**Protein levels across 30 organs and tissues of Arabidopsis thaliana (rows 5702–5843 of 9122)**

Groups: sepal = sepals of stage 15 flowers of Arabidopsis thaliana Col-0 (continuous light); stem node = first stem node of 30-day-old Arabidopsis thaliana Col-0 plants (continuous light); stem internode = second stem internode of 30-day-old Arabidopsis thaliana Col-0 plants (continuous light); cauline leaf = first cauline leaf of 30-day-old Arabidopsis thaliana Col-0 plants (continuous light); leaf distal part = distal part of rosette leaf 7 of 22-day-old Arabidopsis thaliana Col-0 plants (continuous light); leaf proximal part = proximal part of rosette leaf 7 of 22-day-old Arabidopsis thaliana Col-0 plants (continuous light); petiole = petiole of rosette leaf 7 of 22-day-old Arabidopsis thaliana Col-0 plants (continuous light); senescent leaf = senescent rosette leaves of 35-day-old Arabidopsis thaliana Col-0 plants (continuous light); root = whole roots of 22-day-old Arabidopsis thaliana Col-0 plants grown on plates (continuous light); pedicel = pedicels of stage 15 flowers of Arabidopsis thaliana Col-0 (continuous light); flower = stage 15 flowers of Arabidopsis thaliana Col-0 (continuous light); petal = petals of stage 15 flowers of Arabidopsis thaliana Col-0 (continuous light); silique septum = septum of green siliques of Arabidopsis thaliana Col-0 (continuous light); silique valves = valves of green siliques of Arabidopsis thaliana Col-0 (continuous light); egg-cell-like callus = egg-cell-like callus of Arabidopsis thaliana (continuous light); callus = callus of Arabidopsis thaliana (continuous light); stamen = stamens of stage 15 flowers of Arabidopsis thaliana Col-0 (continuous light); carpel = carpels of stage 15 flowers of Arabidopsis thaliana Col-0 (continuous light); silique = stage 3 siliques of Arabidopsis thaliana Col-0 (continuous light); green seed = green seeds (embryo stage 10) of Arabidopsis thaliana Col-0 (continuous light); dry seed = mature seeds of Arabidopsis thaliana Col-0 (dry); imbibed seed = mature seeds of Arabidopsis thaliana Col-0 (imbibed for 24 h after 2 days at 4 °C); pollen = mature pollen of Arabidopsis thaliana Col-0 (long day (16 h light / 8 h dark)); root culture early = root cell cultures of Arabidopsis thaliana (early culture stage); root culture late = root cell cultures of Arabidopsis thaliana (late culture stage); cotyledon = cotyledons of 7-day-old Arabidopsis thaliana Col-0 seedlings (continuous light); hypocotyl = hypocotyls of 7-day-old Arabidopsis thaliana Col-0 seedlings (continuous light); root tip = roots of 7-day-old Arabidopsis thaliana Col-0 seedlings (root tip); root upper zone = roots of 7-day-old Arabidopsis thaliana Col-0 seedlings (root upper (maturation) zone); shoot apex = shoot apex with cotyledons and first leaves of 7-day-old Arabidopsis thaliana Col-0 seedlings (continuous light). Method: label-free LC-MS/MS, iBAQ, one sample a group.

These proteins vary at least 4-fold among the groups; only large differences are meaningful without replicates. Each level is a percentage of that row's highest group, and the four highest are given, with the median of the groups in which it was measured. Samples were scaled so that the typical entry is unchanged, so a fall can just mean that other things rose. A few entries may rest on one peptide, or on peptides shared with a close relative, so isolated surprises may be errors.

| symbol | accession | description | levels |
| --- | --- | --- | --- |
| AT1G50950 | AT1G50950 |  | pollen (100), stamen (18), flower (12), dry seed (10), median of 30 (2) |
| AT5G40510 | AT5G40510 |  | root upper zone (100), root (76), root tip (71), callus (2), median of 18 (<1) |
| At4g01560 | AT4G01560 | MEE49 | root culture early (100), root culture late (82), root tip (32), root upper zone (28), median of 30 (4) |
| UGT85A1 | Q9SK82 | UDP-glycosyltransferase 85A1 | petal (100), callus (48), shoot apex (48), cotyledon (46), median of 27 (12) |
| AT2G34510 | AT2G34510 |  | leaf distal part (100), leaf proximal part (91), cotyledon (82), shoot apex (66), median of 29 (17) |
| AT5G54100 | AT5G54100 |  | root culture early (100), root culture late (85), callus (31), pollen (20), median of 30 (4) |
| CHX13 | O22920 | Cation/H(+) symporter 13 | pollen (100), stamen (14), flower (2), petal (2), median of 13 (<1) |
| UMK1 | Q8VY84 | Probable UMP-CMP kinase 1 | senescent leaf (100), pollen (81), stem node (78), cauline leaf (54), median of 30 (22) |
| ACER | Q94IB9 | Alkaline ceramidase | egg-cell-like callus (100), root culture late (83), pollen (70), sepal (58), median of 30 (23) |
| PER26 | O22862 | Probable peroxidase 26 | callus (100), root tip (69), root (48), root upper zone (38), median of 22 (<1) |
| At5g27670 | Q94F49 | Probable histone H2A.5 | silique valves (100), petal (73), callus (57), silique septum (50), median of 28 (14) |
| At2g43110 | AT2G43110 | At2g43110 | root culture early (100), egg-cell-like callus (44), root tip (42), root culture late (37), median of 30 (5) |
| SEC10a | X5JA13 | Exocyst complex component SEC10a | pollen (100), silique valves (75), silique (62), green seed (58), median of 30 (39) |
| At1g54070 | F4HV65 | Dormancy-associated protein homolog 4 | pollen (100), stamen (10), flower (4), petal (1), median of 6 (1) |
| At5g03370 | AT5G03370 | acylphosphatase | pollen (100), cauline leaf (81), cotyledon (74), shoot apex (62), median of 30 (22) |
| VPS11 | Q9SJ40 | Vacuolar protein-sorting-associated protein 11 homolog | pollen (100), stem node (67), stem internode (66), silique valves (65), median of 30 (38) |
| DGAT2 | Q9ASU1 | Diacylglycerol O-acyltransferase 2 | green seed (100), pollen (92), stem internode (55), petal (54), median of 30 (35) |
| HDA15 | Q8GXJ1 | Histone deacetylase 15 | callus (100), root culture late (83), root culture early (61), egg-cell-like callus (57), median of 30 (19) |
| S-ACP-DES3 | Q9LF05 | Stearoyl-[acyl-carrier-protein] 9-desaturase 3, chloroplastic | green seed (100), callus (22), dry seed (18), imbibed seed (11), median of 30 (2) |
| At1g51560 | AT1G51560 | CREG-like beta-barrel domain-containing protein | root culture late (100), cotyledon (74), senescent leaf (63), shoot apex (53), median of 30 (29) |
| ADK | Q9ZUU1 | Adenylate kinase 1, chloroplastic | root tip (100), root culture early (63), root upper zone (50), root (20), median of 30 (5) |
| CML12 | P25071 | Calmodulin-like protein 12 | leaf distal part (100), leaf proximal part (79), egg-cell-like callus (76), petiole (66), median of 29 (14) |
| HIPP04 | Q9SHQ8 | Heavy metal-associated isoprenylated plant protein 4 | imbibed seed (100), root upper zone (3), green seed (3), hypocotyl (<1), median of 7 (<1) |
| At4g28740 | AT4G28740 | LOW PSII ACCUMULATION-like protein | cauline leaf (100), dry seed (91), leaf proximal part (75), cotyledon (54), median of 28 (9) |
| BZIP16 | Q501B2 | bZIP transcription factor 16 | root culture early (100), root culture late (58), callus (34), carpel (33), median of 30 (14) |
| At5g42250 | Q9FH04 | Alcohol dehydrogenase-like 7 | silique valves (100), root upper zone (85), root tip (68), root (67), median of 29 (18) |
| At1g28660 | Q9FPE4 | GDSL esterase/lipase At1g28660 | cotyledon (100), senescent leaf (82), hypocotyl (66), shoot apex (54), median of 28 (3) |
| At3g53470 | AT3G53470 | 2,3-bisphosphoglycerate-independent phosphoglycerate mutase | silique valves (100), cauline leaf (85), cotyledon (62), sepal (49), median of 28 (14) |
| HDA14 | Q941D6 | Histone deacetylase 14, chloroplastic | cauline leaf (100), leaf proximal part (78), cotyledon (63), silique valves (55), median of 27 (13) |
| SSL7 | Q9SD04 | Protein STRICTOSIDINE SYNTHASE-LIKE 7 | stem node (100), senescent leaf (95), petiole (77), sepal (73), median of 30 (26) |
| CXE13 | Q9SMM9 | Probable carboxylesterase 13 | hypocotyl (100), cotyledon (75), imbibed seed (72), silique valves (67), median of 30 (23) |
| EMB1187 | O81024 | Probable ethanolamine kinase | dry seed (100), senescent leaf (95), pollen (91), imbibed seed (61), median of 30 (29) |
| At4g35905 | AT4G35905 | Protein preY, mitochondrial | dry seed (100), root culture late (76), pollen (69), callus (69), median of 30 (31) |
| IPP2 | Q42553 | Isopentenyl-diphosphate Delta-isomerase II, chloroplastic | root tip (100), imbibed seed (83), pollen (76), leaf distal part (70), median of 30 (43) |
| ATG8A | Q8LEM4 | Autophagy-related protein 8a | imbibed seed (100), egg-cell-like callus (96), silique valves (95), petal (93), median of 30 (45) |
| At5g56380 | Q9FM93 | FBD-associated F-box protein At5g56380 | pollen (100), egg-cell-like callus (74), silique septum (44), callus (34), median of 24 (3) |
| At1g12064 | AT1G12064 | Transmembrane protein | green seed (100), hypocotyl (19), dry seed (13), imbibed seed (9), median of 9 (1) |
| LCAT3 | Q93V61 | Phospholipase A(1) LCAT3 | imbibed seed (100), dry seed (81), stem node (71), leaf distal part (68), median of 30 (19) |
| WRKY46 | Q9SKD9 | Probable WRKY transcription factor 46 | imbibed seed (100), green seed (7), callus (<1), dry seed (<1), median of 13 (<1) |
| CXE4 | Q9FX93 | Probable carboxylesterase 4, mitochondrial | cauline leaf (100), leaf proximal part (99), leaf distal part (99), shoot apex (93), median of 30 (27) |
| At1g75460 | AT1G75460 | ATP-dependent protease La (LON) domain protein | cotyledon (100), leaf distal part (84), shoot apex (58), leaf proximal part (58), median of 29 (8) |
| At5g64500 | Q9FLG8 | Probable sphingolipid transporter spinster homolog 2 | imbibed seed (100), dry seed (53), green seed (47), pollen (30), median of 30 (15) |
| SCRL16 | P82635 | Putative defensin-like protein 238 | pollen (100), stamen (11), flower (4), petal (1), median of 5 (4) |
| GFA2 | Q8GWW8 | Chaperone protein dnaJ GFA2, mitochondrial | root culture early (100), root tip (75), callus (59), egg-cell-like callus (58), median of 30 (24) |
| COG1 | Q9FFF3 | Conserved oligomeric Golgi complex subunit 1 | pollen (100), stem internode (34), stamen (33), green seed (32), median of 30 (20) |
| SPHK2 | F2Y4A3 | Sphingosine kinase 2 | sepal (100), stem node (46), cauline leaf (44), silique valves (42), median of 29 (4) |
| PBE2 | Q9LIP2 | Proteasome subunit beta type-5-B | pollen (100), root culture early (71), stamen (55), root culture late (50), median of 30 (30) |
| AHL15 | Q9M2S3 | AT-hook motif nuclear-localized protein 15 | imbibed seed (100), callus (90), dry seed (82), root culture late (79), median of 24 (12) |
| TFCE | Q8GRL7 | Tubulin-folding cofactor E | pollen (100), root culture early (42), egg-cell-like callus (37), petiole (30), median of 30 (24) |
| XTH5 | Q9XIW1 | Probable xyloglucan endotransglucosylase/hydrolase protein 5 | root tip (100), root (70), root upper zone (25), cauline leaf (14), median of 25 (<1) |
| FIP37 | Q9ZSZ8 | FKBP12-interacting protein of 37 kDa | dry seed (100), root culture late (79), root culture early (77), egg-cell-like callus (63), median of 30 (29) |
| At3g19508 | Q1G3M2 | LYR motif-containing protein At3g19508 | root culture early (100), pollen (69), root culture late (62), shoot apex (48), median of 30 (26) |
| At2g34560 | AT2G34560 | (thale cress) hypothetical protein | root (100), root tip (78), leaf distal part (74), petiole (73), median of 30 (37) |
| RPSaB | Q8H173 | Small ribosomal subunit protein uS2y | pollen (100), root upper zone (39), stamen (29), root tip (29), median of 28 (7) |
| HISN6A | AT5G10330 |  | root culture late (100), leaf proximal part (87), leaf distal part (86), cauline leaf (82), median of 30 (42) |
| ORLIKE | Q8VYD8 | Protein ORANGE-LIKE, chloroplastic | cotyledon (100), leaf proximal part (81), shoot apex (80), leaf distal part (74), median of 27 (17) |
| At2g21440 | AT2G21440 | Expressed protein | root culture early (100), root culture late (37), root tip (28), egg-cell-like callus (25), median of 30 (6) |
| ECH | Q8LEK2 | Golgi apparatus membrane protein-like protein ECHIDNA | pollen (100), senescent leaf (60), root tip (53), silique valves (39), median of 30 (25) |
| VPS18 | F4IDS7 | Vacuolar sorting protein 18 | petal (100), root upper zone (79), root (72), pollen (63), median of 30 (30) |
| NPF7.2 | Q8GXN2 | Protein NRT1/ PTR FAMILY 7.2 | dry seed (100), imbibed seed (66), green seed (20), callus (16), median of 19 (3) |
| ENODL21 | F4K6R7 | Early nodulin-like protein 21 | pollen (100), stamen (25), flower (6), petal (4), median of 15 (1) |
| At4g32970 | AT4G32970 | Uncharacterized protein AT4g32970 | leaf proximal part (100), root culture late (7), egg-cell-like callus (4), silique (3), median of 28 (<1) |
| PTAC2 | Q9S7Q2 | Pentatricopeptide repeat-containing protein At1g74850, chloroplastic | shoot apex (100), stem node (85), cotyledon (76), leaf distal part (59), median of 30 (10) |
| At2g37020 | AT2G37020 | Translin family protein | egg-cell-like callus (100), root culture late (94), dry seed (77), callus (60), median of 30 (20) |
| At2g01870 | AT2G01870 | At2g01870 | cotyledon (100), cauline leaf (68), leaf distal part (50), shoot apex (47), median of 23 (8) |
| At5g42232 | Q2V321 | Defensin-like protein 115 | carpel (100), silique (31), silique septum (18), flower (15), median of 7 (15) |
| MSL10 | Q9LYG9 | Mechanosensitive ion channel protein 10 | root culture late (100), egg-cell-like callus (58), root culture early (43), silique septum (29), median of 30 (11) |
| HRD3A | Q9LM25 | ERAD-associated E3 ubiquitin-protein ligase component HRD3A | pollen (100), green seed (77), imbibed seed (71), dry seed (56), median of 30 (35) |
| At1g07220 | AT1G07220 | F10K1.7 protein | pollen (100), stamen (30), flower (14), carpel (10), median of 27 (3) |
| At4g32290 | AT4G32290 | (thale cress) hypothetical protein | green seed (100), imbibed seed (6), dry seed (4), carpel (3), median of 28 (<1) |
| At1g78780 | AT1G78780 | Pathogenesis-related family protein | dry seed (100), stem node (74), senescent leaf (34), imbibed seed (33), median of 26 (3) |
| PCNA2 | Q9ZW35 | Proliferating cell nuclear antigen 2 | root culture early (100), green seed (90), callus (89), egg-cell-like callus (82), median of 30 (40) |
| At3g13800 | AT3G13800 | At3g13800 | leaf proximal part (100), senescent leaf (54), cotyledon (51), leaf distal part (49), median of 30 (23) |
| AT5G15802 | AT5G15802 |  | cotyledon (100), leaf distal part (62), leaf proximal part (49), shoot apex (37), median of 26 (7) |
| At4g35165 | AT4G35165 | Egg cell-secreted-like protein (DUF1278) | silique septum (100), silique (33), carpel (23), flower (8) |
| LBD1 | Q9LQR0 | LOB domain-containing protein 1 | petiole (100), stem node (54), cotyledon (14), leaf proximal part (11), median of 16 (4) |
| At1g79390 | AT1G79390 | (thale cress) hypothetical protein | egg-cell-like callus (100), root culture early (98), callus (90), root tip (89), median of 29 (24) |
| At4g01985 | AT4G01985 | Transmembrane protein | dry seed (100), imbibed seed (72), silique septum (22), senescent leaf (8), median of 10 (5) |
| At2g01630 | Q9ZU91 | Glucan endo-1,3-beta-glucosidase 3 | dry seed (100), callus (94), imbibed seed (72), egg-cell-like callus (61), median of 29 (37) |
| P4H12 | Q8GXT7 | Probable prolyl 4-hydroxylase 12 | pollen (100), stamen (18), green seed (9), flower (5), median of 28 (1) |
| ATL30 | Q9FIR0 | RING-H2 finger protein ATL30 | pollen (100), stamen (19), flower (3), petal (2), median of 10 (2) |
| ATJ1 | Q38813 | Chaperone protein dnaJ 1, mitochondrial | root culture early (100), silique (68), callus (66), hypocotyl (64), median of 30 (5) |
| SULTR1;2 | Q9MAX3 | Sulfate transporter 1.2 | pollen (100), root upper zone (44), root (40), senescent leaf (33), median of 29 (3) |
| AT4G02850 | AT4G02850 |  | hypocotyl (100), petiole (38), root upper zone (20), shoot apex (15), median of 22 (1) |
| PYM | Q9LPZ4 | Partner of Y14 and mago | pollen (100), dry seed (81), green seed (78), carpel (62), median of 28 (17) |
| At1g34420 | AT1G34420 | Protein kinase domain-containing protein | silique septum (100), cotyledon (67), senescent leaf (23), silique (16), median of 27 (1) |
| BGLU31 | Q9FLU9 | Beta-glucosidase 31 | dry seed (100), senescent leaf (93), cauline leaf (83), imbibed seed (64), median of 30 (35) |
| At4g39010 | Q93YQ7 | Endoglucanase 24 | egg-cell-like callus (100), green seed (11), imbibed seed (11), pollen (10), median of 27 (<1) |
| FTRA1 | Q9FHL4 | Ferredoxin-thioredoxin reductase subunit A1, chloroplastic | leaf distal part (100), cotyledon (99), cauline leaf (93), leaf proximal part (92), median of 30 (15) |
| PDLP3 | O22784 | Plasmodesmata-located protein 3 | cotyledon (100), leaf proximal part (90), stem internode (74), leaf distal part (69), median of 30 (33) |
| CCB3 | Q8RWM7 | Protein COFACTOR ASSEMBLY OF COMPLEX C SUBUNIT B CCB3, chloroplastic | cauline leaf (100), cotyledon (93), leaf proximal part (53), leaf distal part (53), median of 23 (27) |
| OR | Q9FKF4 | Protein ORANGE, chloroplastic | cauline leaf (100), cotyledon (63), leaf proximal part (54), shoot apex (43), median of 28 (11) |
| At1g77260 | Q94KE1 | Probable methyltransferase PMT10 | pollen (100), stamen (38), dry seed (32), silique valves (16), median of 30 (9) |
| EDS1B | Q9SU71 | Protein EDS1B | dry seed (100), imbibed seed (71), green seed (10), senescent leaf (6), median of 27 (2) |
| TDT | Q8LG88 | Tonoplast dicarboxylate transporter | silique valves (100), stamen (53), cotyledon (36), silique septum (31), median of 25 (11) |
| EXO84A | F4I4B6 | Exocyst complex component EXO84A | pollen (100), stamen (16), petiole (6), leaf proximal part (6), median of 25 (<1) |
| At4g32920 | AT4G32920 | Uncharacterized protein AT4g32920 | pollen (100), dry seed (66), imbibed seed (53), stamen (22), median of 30 (5) |
| At4g26860 | AT4G26860 | Pyridoxal phosphate homeostasis protein | cotyledon (100), cauline leaf (68), leaf proximal part (65), shoot apex (64), median of 29 (20) |
| SDHAF2 | Q9FI44 | Succinate dehydrogenase assembly factor 2, mitochondrial | pollen (100), petal (80), silique valves (63), stamen (61), median of 29 (14) |
| ATJ13 | Q39079 | Chaperone protein dnaJ 13 | root culture early (100), root culture late (69), callus (61), senescent leaf (58), median of 30 (22) |
| At4g18253 | AT4G18253 | Receptor Serine/Threonine kinase-like protein | cauline leaf (100), senescent leaf (99), leaf proximal part (74), petiole (25), median of 16 (4) |
| At5g04440 | AT5G04440 | (thale cress) hypothetical protein | cotyledon (100), leaf proximal part (47), shoot apex (46), leaf distal part (42), median of 28 (11) |
| At2g05310 | AT2G05310 | Transmembrane protein | silique valves (100), silique septum (65), sepal (62), cotyledon (56), median of 23 (33) |
| NRPB10 | Q8LFJ6 | DNA-directed RNA polymerases II, IV and V subunit 10 | root culture late (100), egg-cell-like callus (96), root culture early (87), callus (44), median of 30 (20) |
| GULLO5 | O81030 | L-gulonolactone oxidase 5 | root (100), root upper zone (79), dry seed (63), imbibed seed (61), median of 30 (3) |
| LAP3 | Q8RX72 | Leucine aminopeptidase 3, chloroplastic | cotyledon (100), senescent leaf (73), silique valves (39), callus (33), median of 30 (12) |
| TGD1 | Q8L4R0 | Protein TRIGALACTOSYLDIACYLGLYCEROL 1, chloroplastic | hypocotyl (100), flower (71), silique valves (54), silique septum (47), median of 30 (19) |
| At1g63055 | AT1G63055 | Transmembrane protein | silique (100), green seed (38), imbibed seed (7), pollen (6), median of 12 (1) |
| E2FD | Q9LFQ9 | E2F transcription factor-like E2FD | green seed (100), leaf proximal part (14), senescent leaf (5), dry seed (3), median of 22 (2) |
| PLA2-ALPHA | Q8S8N6 | Phospholipase A2-alpha | egg-cell-like callus (100), sepal (59), silique septum (57), silique (52), median of 25 (23) |
| CHX14 | Q9LMJ1 | Cation/H(+) antiporter 14 | pollen (100), stamen (16), cotyledon (3), petal (2), median of 17 (<1) |
| At3g25150 | AT3G25150 | AT3g25150/MJL12_9 | silique (100), carpel (88), root tip (83), root culture late (67), median of 30 (46) |
| At2g20550 | AT2G20550 | AT2G20550 protein | stem node (100), pollen (64), stem internode (55), callus (53), median of 30 (7) |
| At2g28600 | AT2G28600 | DEAD/DEAH-box helicase domain-containing protein | root culture early (100), root culture late (40), callus (29), root upper zone (20), median of 29 (3) |
| TPR2 | Q9LRZ0 | Topless-related protein 2 | egg-cell-like callus (100), carpel (82), callus (75), root culture late (62), median of 30 (28) |
| At3g15590 | Q9LRP6 | Pentatricopeptide repeat-containing protein At3g15590, mitochondrial | egg-cell-like callus (100), root culture late (65), root culture early (42), silique (33), median of 30 (13) |
| At1g80640 | Q0V7T5 | Probable receptor-like protein kinase At1g80640 | petiole (100), shoot apex (26), cauline leaf (18), leaf distal part (14), median of 29 (2) |
| CAD2 | Q9SJ25 | Cinnamyl alcohol dehydrogenase 2 | pollen (100), stamen (19), imbibed seed (6), dry seed (6), median of 25 (<1) |
| ALB4 | Q9FYL3 | ALBINO3-like protein 1, chloroplastic | dry seed (100), imbibed seed (80), senescent leaf (54), sepal (40), median of 30 (20) |
| At2g32580 | AT2G32580 | Transmembrane protein, putative (DUF1068) | pedicel (100), petiole (98), silique (77), leaf distal part (73), median of 30 (31) |
| At5g13360 | AT5G13360 | Auxin-responsive GH3 family protein | callus (100), dry seed (94), imbibed seed (90), root culture late (89), median of 30 (10) |
| GRDP2 | Q9SZJ2 | Glycine-rich domain-containing protein 2 | silique valves (100), root upper zone (2), root (1), green seed (<1), median of 14 (<1) |
| PHT1-4 | Q96303 | Inorganic phosphate transporter 1-4 | egg-cell-like callus (100), stamen (25), callus (11), root tip (10), median of 21 (3) |
| GAPCP2 | Q5E924 | Glyceraldehyde-3-phosphate dehydrogenase GAPCP2, chloroplastic | root culture late (100), pollen (92), root culture early (70), root tip (61), median of 30 (10) |
| At5g49540 | AT5G49540 | ER membrane protein complex subunit 6 | root tip (100), sepal (74), egg-cell-like callus (57), root culture early (37), median of 30 (25) |
| PPH | Q9FFZ1 | Pheophytinase, chloroplastic | senescent leaf (100), silique valves (67), sepal (44), dry seed (32), median of 28 (1) |
| CPK20 | Q9ZV15 | Calcium-dependent protein kinase 20 | pollen (100), stamen (17), callus (7), sepal (5), median of 19 (2) |
| TIP41L | Q8VXY4 | TIP41-like protein | root culture early (100), egg-cell-like callus (73), root tip (58), pollen (56), median of 30 (37) |
| At5g43580 | AT5G43580 | Uncharacterized protein At5g43580 | callus (100), root upper zone (84), hypocotyl (40), root (32), median of 15 (3) |
| GULLO3 | Q9LYD8 | L-gulonolactone oxidase 3 | silique septum (100), stem internode (87), stem node (83), silique valves (75), median of 29 (18) |
| At1g20680 | AT1G20680 | Transport/golgi organization-like protein (DUF833) | green seed (100), silique (50), cotyledon (24), carpel (19), median of 30 (1) |
| At1g02470 | AT1G02470 | Polyketide cyclase/dehydrase and lipid transport superfamily protein | petal (100), sepal (63), stamen (62), senescent leaf (32), median of 23 (5) |
| At3g23270 | AT3G23270 | Regulator of chromosome condensation (RCC1) family with FYVE zinc finger domain-containing protein | pollen (100), stamen (16), dry seed (13), flower (2), median of 30 (<1) |
| SURF1 | Q9SE51 | Surfeit locus protein 1 | root culture late (100), root culture early (71), callus (59), pollen (47), median of 30 (18) |
| DGK4 | Q1PDI2 | Diacylglycerol kinase 4 | pollen (100), stamen (14), cauline leaf (2), petal (2), median of 16 (<1) |
| At3g11825 | AT3G11825 | Bifunctional inhibitor/plant lipid transfer protein/seed storage helical domain-containing protein | pollen (100), stamen (8), flower (2), silique septum (1), median of 16 (<1) |
| KELP | O65155 | RNA polymerase II transcriptional coactivator KELP | dry seed (100), egg-cell-like callus (77), silique (56), imbibed seed (54), median of 30 (15) |
| VTI12 | Q9SEL5 | Vesicle transport v-SNARE 12 | stem node (100), pollen (32), sepal (31), dry seed (28), median of 30 (15) |
| At5g04710 | AT5G04710 | aspartyl aminopeptidase | cauline leaf (100), silique valves (77), cotyledon (75), shoot apex (73), median of 30 (34) |
| At3g26560 | Q38953 | Probable pre-mRNA-splicing factor ATP-dependent RNA helicase DEAH5 | root culture early (100), root culture late (68), egg-cell-like callus (63), callus (52), median of 30 (25) |
| CYP734A1 | O48786 | Cytochrome P450 734A1 | pollen (100), stamen (46), green seed (22), egg-cell-like callus (17), median of 30 (7) |
| PER24 | Q9ZV04 | Peroxidase 24 | root tip (100), pollen (50), root (48), root upper zone (38), median of 24 (<1) |